Title: Polar metabolites of Pseudomonas putida DOT-T1E and its efflux pump mutants grown in LB medium

Cells of the solvent-tolerant soil bacterium Pseudomonas putida DOT-T1E were sampled alongside two knockout mutants. DOT-T1E-18 lacks the TtgABC efflux pump and DOT-T1E-PS28 lacks the TtgGHI pump. Cultures in LB medium were either left untreated or shocked with the β-blocker propranolol at mid-exponential phase, then quenched in cold methanol. Intracellular polar metabolites were extracted and analysed by GC-MS after methoximation and silylation. This page pools all strains, doses and time points.

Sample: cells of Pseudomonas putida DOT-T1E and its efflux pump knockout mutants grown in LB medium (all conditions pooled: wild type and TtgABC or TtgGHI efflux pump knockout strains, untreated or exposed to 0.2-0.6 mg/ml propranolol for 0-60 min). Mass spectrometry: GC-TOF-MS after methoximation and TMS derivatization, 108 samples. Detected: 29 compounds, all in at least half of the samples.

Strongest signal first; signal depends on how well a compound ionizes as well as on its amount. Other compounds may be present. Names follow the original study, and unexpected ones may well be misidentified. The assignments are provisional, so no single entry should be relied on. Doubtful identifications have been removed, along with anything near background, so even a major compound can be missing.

1. Phosphate
2. Trehalose
3. Phenylalanine
4. Leucine
5. Threonine
6. Palmitic acid
7. Valine
8. Methionine
9. Palmitoleic acid
10. Tyrosine
11. Stearic acid
12. Tryptophan
13. Glutamine
14. Isoleucine
15. Adenosine
16. Alanine  found in 107 of 108
17. Aspartic acid
18. Glycerol
19. Nicotinamide
20. Serine
21. Uracil
22. Citric acid
23. Lysine  found in 100 of 108
24. Putrescine
25. GABA
26. Guanosine
27. Glucose 6-phosphate  found in 100 of 108
28. Gluconic acid  found in 104 of 108
29. Ornithine

Free amino acids make up most of the list, alongside the disaccharide trehalose, which bacteria accumulate as a compatible solute against osmotic and other stresses. Free palmitic, palmitoleic and stearic acids reflect the fatty acids of the bacterial membrane. The cells were pelleted from rich medium, so residual LB may add to some of the amino acids. The samples include repeated time points from the same cultures, so they are not all independent cultures.